# Glutathione (entries 1 to 202 of 405)

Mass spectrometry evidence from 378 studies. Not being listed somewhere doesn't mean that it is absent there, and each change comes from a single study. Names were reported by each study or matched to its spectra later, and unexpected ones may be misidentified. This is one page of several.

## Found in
- liver (Mus musculus) | 26 studies
- brain (Mus musculus) | 10 studies
- heart (Mus musculus) | 9 studies
- blood serum (Mus musculus) | 9 studies
- cultured cells (Escherichia coli) | 6 studies
- hippocampus (Mus musculus) | 5 studies
- bone marrow-derived macrophages (Mus musculus) | 5 studies
- cultured cells (Saccharomyces cerevisiae) | 5 studies
- blood serum (Homo sapiens) | 4 studies
- blood plasma (Mus musculus) | 4 studies
- RAW264.7 cells (Mus musculus) | 4 studies
- colon (Mus musculus) | 4 studies
- longissimus dorsi muscle (Ovis aries) | 4 studies
- cultured cells (Salmonella enterica) | 4 studies
- head (Drosophila melanogaster) | 3 studies
- AGS cells (Homo sapiens) | 3 studies
- feces (Mus musculus) | 3 studies
- gastrocnemius muscle (Mus musculus) | 3 studies
- liver (Rattus norvegicus) | 3 studies
- blood serum (Sus scrofa) | 3 studies
- leaf (Arabidopsis thaliana) | 2 studies
- intestinal contents (Cyprinus carpio) | 2 studies
- liver (Eleutheronema tetradactylum) | 2 studies
- cecal contents (Gallus gallus) | 2 studies
- HEK293 cells (Homo sapiens) | 2 studies
- HepG2 cells (Homo sapiens) | 2 studies
- U2OS cells (Homo sapiens) | 2 studies
- A549 cells (Homo sapiens) | 2 studies
- MDA-MB-231 cells (Homo sapiens) | 2 studies
- cultured cells (Klebsiella pneumoniae) | 2 studies
- bone marrow-derived dendritic cells (Mus musculus) | 2 studies
- lung (Mus musculus) | 2 studies
- skeletal muscle (Mus musculus) | 2 studies
- cerebral cortex (Mus musculus) | 2 studies
- quadriceps muscle (Mus musculus) | 2 studies
- embryonic fibroblasts (Mus musculus) | 2 studies
- liver (Oncorhynchus mykiss) | 2 studies
- grain (Oryza sativa) | 2 studies
- esophagus (Rattus norvegicus) | 2 studies
- leaf (Solanum tuberosum) | 2 studies
- heart (Sus scrofa) | 2 studies
- immature Sertoli cells (Sus scrofa) | 2 studies
- Sertoli cells (Sus scrofa) | 2 studies
- bloodstream form (Trypanosoma brucei) | 2 studies
- leaf (Vitis vinifera) | 2 studies
- wine (Vitis vinifera) | 2 studies
- salivary gland (Aedes aegypti) | 1 study
- skin (Ahaetulla prasina) | 1 study
- leaf (Amaranthus caudatus) | 1 study
- seed (Amaranthus caudatus) | 1 study
- leaf (Amaranthus cruentus) | 1 study
- seed (Amaranthus cruentus) | 1 study
- leaf (Amaranthus hypochondriacus) | 1 study
- seed (Amaranthus hypochondriacus) | 1 study
- jejunal contents (Anas platyrhynchos) | 1 study
- embryo (Anopheles gambiae) | 1 study
- cell suspension culture (Arabidopsis thaliana) | 1 study
- mycelium (Aspergillus fumigatus) | 1 study
- fruiting body (Auricularia heimuer) | 1 study
- leaf (Avena sativa) | 1 study
- grain (Avena sativa) | 1 study
- taproot (Beta vulgaris) | 1 study
- liver (Bos grunniens) | 1 study
- jejunum (Bos grunniens) | 1 study
- jejunum (Bos grunniens with Escherichia coli) | 1 study
- jejunum (Bos grunniens with Escherichia coli with Pediococcus pentosaceus) | 1 study
- jejunal contents (Bos taurus) | 1 study
- cotyledon (Brassica napus with Leptosphaeria maculans) | 1 study
- mesophyll cells (Brassica napus) | 1 study
- root (Brassica rapa) | 1 study
- L4/young adult (Caenorhabditis elegans) | 1 study
- young adult (Caenorhabditis elegans) | 1 study
- copepodite (Calanus helgolandicus with Calanus finmarchicus) | 1 study
- cultured cells (Candida glabrata) | 1 study
- ovary (Capra hircus) | 1 study
- uterus (Capra hircus) | 1 study
- pericarp (Capsicum annuum) | 1 study
- seed (Capsicum annuum) | 1 study
- placenta (Capsicum annuum) | 1 study
- calyx (Capsicum annuum) | 1 study
- fruit stalk (Capsicum annuum) | 1 study
- shoot apical meristem (Carica papaya) | 1 study
- cultured cells (Caulobacter vibrioides) | 1 study
- antler tip mesenchyme (Cervus nippon) | 1 study
- seed (Chenopodium quinoa) | 1 study
- cultured cells (Chlamydomonas reinhardtii) | 1 study
- cultured cells (Chlorella sp.) | 1 study
- Vero cells (Chlorocebus aethiops) | 1 study
- cultured cells (Chromochloris zofingiensis) | 1 study
- fruit pith (Citrus reticulata) | 1 study
- cultured cells (Comamonas testosteroni) | 1 study
- cultured cells (Coscinodiscus radiatus with Marinobacter sp. CS1) | 1 study
- cultured cells (Coscinodiscus radiatus with Mameliella sp. CS4) | 1 study
- sperm (Crassostrea gigas) | 1 study
- oocytes (Crassostrea gigas) | 1 study
- CHO cells (Cricetulus griseus) | 1 study
- root (Cucurbita pepo) | 1 study
- embryo (Danio rerio) | 1 study
- muscle (Drosophila melanogaster) | 1 study
- brain (Eleutheronema tetradactylum) | 1 study
- epidermis (Epinephelus fuscoguttatus x Epinephelus lanceolatus) | 1 study
- fruit (Fragaria x ananassa) | 1 study
- fruit (Fragaria × ananassa) | 1 study
- mycelium (Fusarium oxysporum) | 1 study
- lung (Gallus gallus) | 1 study
- lung (Gallus gallus with Avian orthoavulavirus 1) | 1 study
- intestinal contents (Gallus gallus) | 1 study
- breast muscle (Gallus gallus) | 1 study
- cecum (Gallus gallus) | 1 study
- jejunal contents (Gallus gallus) | 1 study
- liver (Gallus gallus) | 1 study
- subcutaneous adipose tissue (Gallus gallus domesticus) | 1 study
- cultured cells (Gephyrocapsa oceanica) | 1 study
- leaf (Ginkgo biloba) | 1 study
- mycelium (Glomerella cingulata) | 1 study
- liver (Homo sapiens) | 1 study
- heart (Homo sapiens) | 1 study
- HONE-1 cells (Homo sapiens) | 1 study
- HL-60 cells (Homo sapiens) | 1 study
- T47D cells (Homo sapiens) | 1 study
- myometrium (Homo sapiens) | 1 study
- HAP1 cells (Homo sapiens) | 1 study
- colorectal tumor (Homo sapiens) | 1 study
- carotid atherosclerotic plaque (Homo sapiens) | 1 study
- NCI-H28 cells (Homo sapiens) | 1 study
- vaginal secretion (Homo sapiens) | 1 study
- vagina (Homo sapiens) | 1 study
- brain organoids (Homo sapiens) | 1 study
- feces (Homo sapiens) | 1 study
- HCT116 cells (Homo sapiens) | 1 study
- H1792 cells (Homo sapiens) | 1 study
- blood plasma (Homo sapiens) | 1 study
- colostrum (Homo sapiens) | 1 study
- HK-2 cells (Homo sapiens) | 1 study
- endometrial cancer cells (Homo sapiens) | 1 study
- stomach (Homo sapiens) | 1 study
- diabetic foot ulcer (Homo sapiens with Staphylococcus aureus) | 1 study
- colon (Homo sapiens) | 1 study
- RPTEC/TERT1 cells (Homo sapiens) | 1 study
- left atrial appendage (Homo sapiens) | 1 study
- SK-OV-3 cells (Homo sapiens) | 1 study
- monocytes (Homo sapiens) | 1 study
- CD14+ monocytes (Homo sapiens) | 1 study
- adipose tissue (Homo sapiens) | 1 study
- tear fluid (Homo sapiens) | 1 study
- A549 cells (Homo sapiens with Alphainfluenzavirus influenzae) | 1 study
- glioma cells (Homo sapiens) | 1 study
- pluripotent stem cells (Homo sapiens) | 1 study
- definitive endoderm (Homo sapiens) | 1 study
- Hep3B cells (Homo sapiens) | 1 study
- podocytes (Homo sapiens) | 1 study
- SH-SY5Y cells (Homo sapiens) | 1 study
- gastric cancer cell lines (Homo sapiens) | 1 study
- AGS cells (Homo sapiens with Helicobacter pylori) | 1 study
- AGS cells (Homo sapiens with Helicobacter pylori with Latilactobacillus sakei) | 1 study
- corneal epithelial cells (Homo sapiens) | 1 study
- corneal epithelial cells (Homo sapiens with Panax notoginseng) | 1 study
- A2780/DDP cells (Homo sapiens) | 1 study
- breast (Homo sapiens) | 1 study
- bronchial epithelial lining fluid (Homo sapiens) | 1 study
- Ramos cells (Homo sapiens) | 1 study
- B cells (Homo sapiens) | 1 study
- B cells (Homo sapiens with Human gammaherpesvirus 4) | 1 study
- PC-3M cells (Homo sapiens) | 1 study
- ciPTEC cells (Homo sapiens) | 1 study
- Calu-3 cells (Homo sapiens) | 1 study
- skin (Homo sapiens) | 1 study
- HEK293T cells (Homo sapiens) | 1 study
- patient-derived xenograft tumor (Homo sapiens with Mus musculus) | 1 study
- breast tumor (Homo sapiens) | 1 study
- sputum (Homo sapiens) | 1 study
- leukocytes (Homo sapiens) | 1 study
- HepaRG cells (Homo sapiens) | 1 study
- THP-1 cells (Homo sapiens) | 1 study
- U-373MG cells (Homo sapiens) | 1 study
- U-87 MG cells (Homo sapiens) | 1 study
- MIA PaCa-2 cells (Homo sapiens) | 1 study
- SCC13 cells (Homo sapiens) | 1 study
- MCF-7 cells (Homo sapiens) | 1 study
- ciPTEC-14.4 cells (Homo sapiens) | 1 study
- NCI-H295R cells (Homo sapiens) | 1 study
- activated T cells (Homo sapiens) | 1 study
- skeletal muscle (Homo sapiens) | 1 study
- glioblastoma xenograft (Homo sapiens with Mus musculus) | 1 study
- H9 embryonic stem cells (Homo sapiens) | 1 study
- regulatory T cells (Homo sapiens) | 1 study
- ascending aorta (Homo sapiens) | 1 study
- OVCAR-8 cells (Homo sapiens) | 1 study
- 786-O cells (Homo sapiens) | 1 study
- in vitro-differentiated adipocytes (Homo sapiens) | 1 study
- pancreas (Homo sapiens) | 1 study
- Panc 10.05 cells (Homo sapiens) | 1 study
- ISE6 cells (Ixodes scapularis) | 1 study
- ISE6 cells (Ixodes scapularis with Anaplasma phagocytophilum) | 1 study
- ISE6 cells (Ixodes scapularis with Borrelia burgdorferi) | 1 study
- ISE6 cells (Ixodes scapularis with Rickettsia buchneri) | 1 study
- cultured cells (Komagataella phaffii) | 1 study
- promastigotes (Leishmania donovani) | 1 study
- forewing (Lycorma delicatula) | 1 study
- anterior insular cortex (Macaca fascicularis) | 1 study
- parietal cortex (Macaca fascicularis) | 1 study
- primary visual cortex (Macaca fascicularis) | 1 study